# LPI 16:0

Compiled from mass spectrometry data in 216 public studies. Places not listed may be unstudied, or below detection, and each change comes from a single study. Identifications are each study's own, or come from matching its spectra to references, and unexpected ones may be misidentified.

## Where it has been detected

blood plasma (Homo sapiens) — 16 studies
blood serum (Mus musculus) — 14 studies
liver (Mus musculus) — 13 studies
feces (Mus musculus) — 10 studies
blood serum (Homo sapiens) — 9 studies
feces (Homo sapiens) — 7 studies
brain (Mus musculus) — 5 studies
blood serum (Rattus norvegicus) — 5 studies
colon contents (Mus musculus) — 4 studies
cecal contents (Gallus gallus) — 3 studies
HCT116 cells (Homo sapiens) — 3 studies
hippocampus (Mus musculus) — 3 studies
blood plasma (Mus musculus) — 3 studies
cecal contents (Mus musculus) — 3 studies
heart (Mus musculus) — 3 studies
blood plasma (Bos taurus) — 2 studies
cultured cells (Candida albicans) — 2 studies
breast milk (Homo sapiens) — 2 studies
intestinal contents (Mus musculus) — 2 studies
striatum (Mus musculus) — 2 studies
skeletal muscle (Mus musculus) — 2 studies
kidney (Mus musculus) — 2 studies
cerebral cortex (Mus musculus) — 2 studies
grain (Oryza sativa) — 2 studies
cultured cells (Saccharomyces cerevisiae) — 2 studies
blood serum (Sus scrofa) — 2 studies
intestinal contents (Acrossocheilus fasciatus) — 1 study
leaf (Amaranthus caudatus) — 1 study
seed (Amaranthus caudatus) — 1 study
leaf (Amaranthus cruentus) — 1 study
seed (Amaranthus cruentus) — 1 study
seed (Amaranthus hypochondriacus) — 1 study
mycelium (Aspergillus fumigatus) — 1 study
brain (Bombus terrestris) — 1 study
hemolymph (Bombus terrestris) — 1 study
whole organism (Bombyx mori) — 1 study
MDBK cells (Bos taurus) — 1 study
leaf (Camellia sinensis) — 1 study
cultured cells (Candida glabrata) — 1 study
ovary (Canis lupus familiaris) — 1 study
liver (Canis lupus familiaris) — 1 study
lung (Canis lupus familiaris) — 1 study
lung (Canis lupus familiaris with Toxocara canis) — 1 study
inflorescence (Cannabis sativa) — 1 study
ovary (Capra hircus) — 1 study
seed (Coffea arabica) — 1 study
root (Cucurbita pepo) — 1 study
whole body (Drosophila melanogaster) — 1 study
head (Drosophila melanogaster) — 1 study
hepatopancreas (Eriocheir sinensis) — 1 study
blood plasma (Gallus gallus) — 1 study
blood plasma (Gallus gallus with Mycoplasma synoviae) — 1 study
cecum (Gallus gallus) — 1 study
jejunal contents (Gallus gallus) — 1 study
subcutaneous adipose tissue (Gallus gallus domesticus) — 1 study
tuber (Gastrodia elata with Heyndrickxia coagulans) — 1 study
fermented soybean (Glycine max) — 1 study
HONE-1 cells (Homo sapiens) — 1 study
Huh7 cells (Homo sapiens) — 1 study
skeletal muscle (Homo sapiens) — 1 study
colostrum (Homo sapiens) — 1 study
colorectal tumor (Homo sapiens) — 1 study
HK-2 cells (Homo sapiens) — 1 study
A549 cells (Homo sapiens) — 1 study
DLD-1 cells (Homo sapiens) — 1 study
AGS cells (Homo sapiens) — 1 study
colon (Homo sapiens) — 1 study
HEC-1-B cells (Homo sapiens) — 1 study
N/TERT-1 cells (Homo sapiens) — 1 study
786-O xenograft tumor (Homo sapiens with Mus musculus) — 1 study
corneal epithelial cells (Homo sapiens) — 1 study
corneal epithelial cells (Homo sapiens with Panax notoginseng) — 1 study
bronchial epithelial lining fluid (Homo sapiens) — 1 study
sputum (Homo sapiens) — 1 study
Ramos cells (Homo sapiens) — 1 study
saliva (Homo sapiens) — 1 study
PC-3M cells (Homo sapiens) — 1 study
patient-derived xenograft tumor (Homo sapiens with Mus musculus) — 1 study
breast tumor (Homo sapiens) — 1 study
meconium (Homo sapiens) — 1 study
MCF-7 cells (Homo sapiens) — 1 study
MDA-MB-231 cells (Homo sapiens) — 1 study
glioblastoma xenograft (Homo sapiens with Mus musculus) — 1 study
cerebral cortex (Homo sapiens) — 1 study
PANC-1 cells (Homo sapiens) — 1 study
SW1990 cells (Homo sapiens) — 1 study
Panc 10.05 cells (Homo sapiens) — 1 study
breast cancer cell lines (Homo sapiens) — 1 study
shoot (Lavandula angustifolia) — 1 study
seed (Medicago truncatula) — 1 study
cecal contents (Mus musculus with Clostridioides difficile) — 1 study
lung (Mus musculus) — 1 study
bone marrow-derived dendritic cells (Mus musculus) — 1 study
tumor-associated macrophages (Mus musculus) — 1 study
oral squamous cell carcinoma (Mus musculus) — 1 study
heart left ventricle (Mus musculus) — 1 study
bone marrow-derived osteoclasts (Mus musculus) — 1 study
colon (Mus musculus) — 1 study
medial prefrontal cortex (Mus musculus) — 1 study
frontal lobe (Mus musculus) — 1 study
skin wound (Mus musculus) — 1 study
feces (Mus musculus with Limosilactobacillus fermentum) — 1 study
skin (Mus musculus) — 1 study
inguinal white adipose tissue (Mus musculus) — 1 study
tear fluid (Mus musculus) — 1 study
MSIE cells (Mus musculus) — 1 study
gastrocnemius muscle (Mus musculus) — 1 study
colorectal tumor (Mus musculus) — 1 study
colon contents (Mus musculus with Toxoplasma gondii) — 1 study
inner ear (Mus musculus) — 1 study
NIH-3T3 cells (Mus musculus) — 1 study
epididymal white adipose tissue (Mus musculus) — 1 study
visceral white adipose tissue (Mus musculus) — 1 study
embryonic stem cells (Mus musculus) — 1 study
placenta (Mus musculus) — 1 study
fetal serum (Mus musculus) — 1 study
brown adipose tissue (Mus musculus) — 1 study
embryonic fibroblasts (Mus musculus) — 1 study
quadriceps muscle (Mus musculus) — 1 study
bone marrow stromal cells (Mus musculus) — 1 study
bone marrow monocytes (Mus musculus) — 1 study
cultured cells (Mycolicibacterium smegmatis) — 1 study
leaf (Nicotiana tabacum with Bacillus velezensis) — 1 study
leaf (Nicotiana tabacum) — 1 study
abdominal aorta (Oryctolagus cuniculus) — 1 study
developing grain (Oryza sativa) — 1 study
leaf (Oryza sativa) — 1 study
leaf (Osmanthus fragrans) — 1 study
colonic contents (Ovis aries) — 1 study
root (Paeonia lactiflora) — 1 study
hemolymph (Plagiodera versicolora) — 1 study
root (Prunus mume with Prunus persica) — 1 study
root (Prunus mume) — 1 study
feces (Rattus norvegicus) — 1 study
blood plasma (Rattus norvegicus) — 1 study
liver (Rattus norvegicus) — 1 study
cecal content (Rattus norvegicus) — 1 study
esophagus (Rattus norvegicus) — 1 study
myocardium (Rattus norvegicus) — 1 study
bark (Salix integra) — 1 study
bark (Salix miyabeana) — 1 study
bark (Salix × jiangsuensis) — 1 study
cultured cells (Schizosaccharomyces pombe) — 1 study
fruit (Solanum lycopersicum) — 1 study
leaf (Solanum tuberosum) — 1 study
colon contents (Sus scrofa) — 1 study
backfat (Sus scrofa) — 1 study
heart (Sus scrofa) — 1 study
liver (Sus scrofa) — 1 study
pupa (Telenomus remus) — 1 study
larva (Tenebrio molitor) — 1 study
mycelium (Verticillium dahliae) — 1 study
cane (Vitis vinifera) — 1 study
fermented mung bean sour liquid (microbial community with Vigna radiata) — 1 study
compost (microbial community with Agaricus bisporus) — 1 study
fermented soybean (microbial community with Glycine max) — 1 study
hindgut (microbial community with Bombus terrestris) — 1 study

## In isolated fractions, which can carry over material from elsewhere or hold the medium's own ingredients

fruit, extracellular vesicles (Hippophae rhamnoides) — 1 study

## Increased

balloon-injury atherosclerosis vs sham operation, in abdominal aorta of New Zealand white rabbits: 4x (n=6)
transplant recipients without GvHD (day 90) vs healthy sibling donors, in EDTA blood plasma of adults: 1.7x (n=31)
critical vs asymptomatic COVID-19, in serum of adult COVID-19 patients without major comorbidities: 2.4x (n=5)
fatal vs asymptomatic COVID-19, in serum of adult COVID-19 patients without major comorbidities: 2.3x (n=16)
ASN2 deletion vs wild type, both 3 h in DMEM, in Candida glabrata cells incubated in DMEM: 2.3x (n=6)
cwh43 G753R mutant vs wild type, in Schizosaccharomyces pombe cells: 2.2x (n=4)
antibiotic treatment vs untreated, in feces of female C57BL/6J mice: 2.8x (n=8)
Lactobacillus apis supplementation (9 days) vs unsupplemented, in haemolymph of adult Bombus terrestris worker bees: 5.1x (n=6)
early-stage lung adenocarcinoma tumour vs paired normal adjacent tissue, in resected lung tissue from patients with early-stage lung adenocarcinoma: 1.6x (n=65)
KMT9α siRNA knockdown vs control siRNA (72 h), in human PC-3M prostate cancer cells: 2.3x (n=6)
BCR knockout vs wild type, both with oligomycin (1 µM overnight), in human Ramos Burkitt lymphoma cells: 2.2x (n=4)
cultivar Hopi Red Dye vs Golden Giant, in mature grains of Amaranthus cruentus: 2x (n=3)
Rhein hydrogel vs vehicle, in biofilm-infected diabetic skin wound tissue of C57BL/6J mice: 3.4x (n=3)

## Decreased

high-fat high-fructose diet vs basal diet (10 weeks), in blood plasma of male Sprague-Dawley rats: 1.6x (n=6)
intratracheal LPS (8 h) vs saline, in serum of male C57BL/6 mice: 1.6x (n=5)
day 5 pre-fermentation vs day 0 steamed beans, in black soybeans during Sojae Semen Praeparatum fermentation: 2.5x (n=3)
black rice varieties vs brown rice varieties, in mature unmilled grains of Asian rice (Oryza sativa) varieties: 5.1x (n=4)
red rice varieties vs brown rice varieties, in mature unmilled grains of Asian rice (Oryza sativa) varieties: 12x (n=4)
myocardial ischemia-reperfusion (infarct border zone) vs sham, in left ventricular myocardium of male C57BL/6J mice: 1.7x (n=8)
elevated temperature vs ambient, 15 days after flowering, in leaves of field-grown rice during grain filling: 1.7x (n=6)
elevated temperature vs ambient, 30 days after flowering, in leaves of field-grown rice during grain filling: 4x (n=6)
Ace2 knockout vs wild type, in liver of C57BL/6J mice: 1.7x (n=5)
30% inulin fiber diet vs regular diet, in liver of young male C57BL/6J mice: 2x (n=5)
female vs male, both XY sex chromosomes, in liver of mice: 1.5x (n=11)
female vs male, both XX sex chromosomes, in liver of mice: 2x (n=10)
oligomycin (1 µM overnight) vs untreated, wild type, in human Ramos Burkitt lymphoma cells: 3.1x (n=4)
200 mM NaCl vs water (1 day), in roots of Cucurbita pepo cv. Xinhu 105 seedlings: 2x (n=3)